## Pro-Tyr

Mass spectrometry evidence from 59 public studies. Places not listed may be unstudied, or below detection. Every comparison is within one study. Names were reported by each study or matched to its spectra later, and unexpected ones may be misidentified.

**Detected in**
feces (Mus musculus) | 9 studies
feces (Homo sapiens) | 4 studies
saliva (Homo sapiens) | 2 studies
colon contents (Mus musculus) | 2 studies
feces (Rattus norvegicus) | 2 studies
intestinal contents (Acrossocheilus fasciatus) | 1 study
hemolymph (Apis mellifera) | 1 study
root (Arabidopsis thaliana) | 1 study
leaf (Arabidopsis thaliana) | 1 study
leaf (Arabidopsis thaliana with Pseudomonas syringae) | 1 study
liver (Bos grunniens) | 1 study
jejunum (Bos grunniens) | 1 study
jejunum (Bos grunniens with Escherichia coli) | 1 study
jejunum (Bos grunniens with Escherichia coli with Pediococcus pentosaceus) | 1 study
jejunal contents (Bos taurus) | 1 study
antler tip mesenchyme (Cervus nippon) | 1 study
seed (Chenopodium quinoa) | 1 study
intestinal contents (Cyprinus carpio) | 1 study
larva (Danio rerio) | 1 study
cultured cells (Escherichia coli) | 1 study
cecal contents (Gallus gallus) | 1 study
cecum (Gallus gallus) | 1 study
jejunal contents (Gallus gallus) | 1 study
colorectal tumor (Homo sapiens) | 1 study
blood serum (Homo sapiens) | 1 study
HEK293 cells (Homo sapiens) | 1 study
diabetic foot ulcer (Homo sapiens with Staphylococcus aureus) | 1 study
AGS cells (Homo sapiens) | 1 study
A2780/DDP cells (Homo sapiens) | 1 study
intestinal contents (Micropterus salmoides) | 1 study
hepatocellular carcinoma (Mus musculus) | 1 study
intestine (Mus musculus) | 1 study
liver (Mus musculus) | 1 study
intestinal contents (Mus musculus) | 1 study
intestinal contents (Mus musculus with Escherichia coli) | 1 study
NIH-3T3 cells (Mus musculus) | 1 study
bone marrow-derived macrophages (Mus musculus) | 1 study
blood plasma (Rattus norvegicus) | 1 study
esophagus (Rattus norvegicus) | 1 study
midgut (Sesamia inferens) | 1 study
feces (Trachemys scripta elegans) | 1 study
mycelium (Verticillium dahliae) | 1 study

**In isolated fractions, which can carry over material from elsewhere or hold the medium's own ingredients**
cultured cells, culture medium (Enterococcus faecium) | 1 study
gastric cancer organoids, culture medium (Homo sapiens) | 1 study
cultured cells, culture medium (Lacticaseibacillus rhamnosus) | 1 study
cultured cells, outer membrane vesicles (Lactococcus lactis) | 1 study
cultured cells, culture medium (Limosilactobacillus fermentum) | 1 study
cultured cells, culture medium (Saccharomyces cerevisiae) | 1 study

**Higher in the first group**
cisplatin (10 µM, 24 h) vs control [cisplatin-resistant human A2780/DDP ovarian cancer cells]: 4x (n=3)
Sphingomonas paucimobilis-conditioned vs uninoculated LB medium [LB broth culture supernatant for Sphingomonas paucimobilis]: 11x (n=3)
rsl2 rsl4 double mutant vs wild type Col-0 [roots of soil-grown Arabidopsis thaliana plants]: 2.2x (n=3)